**Serum metabolite changes with Saccharomyces boulardii in mice with cerulein-induced acute pancreatitis (negative mode)**

Mice received the probiotic yeast Saccharomyces boulardii, and acute pancreatitis was then induced with cerulein, a cholecystokinin analogue that injures pancreatic acinar cells at high doses. Their serum was compared with that of mice that had pancreatitis without the yeast. Profiling used untargeted reverse-phase LC-MS in negative ion mode.

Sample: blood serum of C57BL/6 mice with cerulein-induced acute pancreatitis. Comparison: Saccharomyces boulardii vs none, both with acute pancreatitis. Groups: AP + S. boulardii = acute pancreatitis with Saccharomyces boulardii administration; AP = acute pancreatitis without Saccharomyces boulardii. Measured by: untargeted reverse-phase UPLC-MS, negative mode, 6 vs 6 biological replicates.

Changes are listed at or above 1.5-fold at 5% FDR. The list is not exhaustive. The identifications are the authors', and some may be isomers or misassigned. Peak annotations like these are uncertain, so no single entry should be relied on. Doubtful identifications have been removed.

Of 110 compounds compared, 6 were higher and 4 lower in “AP + S. boulardii” than in “AP”.

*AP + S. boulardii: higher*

| name | fold | replicates agreeing |
| --- | --- | --- |
| p-Cresol sulfate | 5.8x | 6/6 |
| CAR 16:1 | 3.1x | 6/6 |
| 11-Dehydrocorticosterone | 2.7x | 6/6 |
| Palmitoleic acid | 1.8x | 6/6 |
| MG 18:1 | 1.6x | 6/6 |
| LPC 16:1 | 1.5x | 6/6 |

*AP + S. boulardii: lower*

| metabolite | fold | replicates agreeing |
| --- | --- | --- |
| omega-Muricholic acid | 44x | 3/3 |
| 9-HODE | 2.2x | 6/6 |
| Catechol sulfate | 1.7x | 6/6 |
| N-Lactoyl-phenylalanine | 1.6x | 5/6 |

Two of the largest shifts involve compounds made by gut bacteria. p-Cresol sulfate, a host-sulfated product of bacterial tyrosine metabolism, is higher with the yeast, while omega-muricholic acid, a bile acid formed by bacterial epimerisation, is much lower. This points to an altered gut microbial community or bile acid handling in treated mice.